== Intracellular metabolites of nutrient-replete Prymnesium polylepis cultures (targeted LC-MS, positive mode) ==

Prymnesium polylepis, formerly Chrysochromulina polylepis, is a haptophyte alga known for toxic blooms; this strain was isolated from the North Sea in 1988. Cells were grown at 15 °C in nutrient-replete modified L1 seawater medium, harvested in exponential growth by filtration, and extracted for targeted metabolite measurement, with amounts expressed per cell. The cultures were uni-algal but not axenic, so associated bacteria may have been collected along with the algae.

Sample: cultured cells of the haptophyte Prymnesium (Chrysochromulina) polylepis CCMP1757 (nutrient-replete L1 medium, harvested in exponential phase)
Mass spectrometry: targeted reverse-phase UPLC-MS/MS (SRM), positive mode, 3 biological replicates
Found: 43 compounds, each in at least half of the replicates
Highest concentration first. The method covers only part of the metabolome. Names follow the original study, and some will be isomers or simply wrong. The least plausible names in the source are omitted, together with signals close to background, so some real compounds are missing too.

Dimethylsulfoniopropionate
Homarine
Phenylalanine
Valine
Leucine
Tyrosine
Adenosine
Histidine
Tryptophan
Isoleucine
Trehalose
Deoxycytidine
Carnitine
Proline
Uracil
UMP
Arginine
Cysteine
Deoxyadenosine
Cytidine
Hypoxanthine
Sucrose
Lysine
Glutathione disulfide
Ornithine
Serine
Thiamine
Guanine
Tryptamine
N-Acetylglucosamine
Cytosine
meso-2,6-Diaminopimelic acid
Homocysteine
Argininosuccinic acid
Hydroxyproline
5'-Methylthioadenosine
Kynurenine
Biotin
Indole-3-acetic acid
Folinic acid
5-Hydroxytryptophan
Anthranilic acid
Folic acid

Dimethylsulfoniopropionate ranks first by a wide margin, followed by homarine. Both are sulfur- or nitrogen-containing compatible solutes that marine algae commonly accumulate. Aromatic and branched-chain amino acids make up most of the next tier.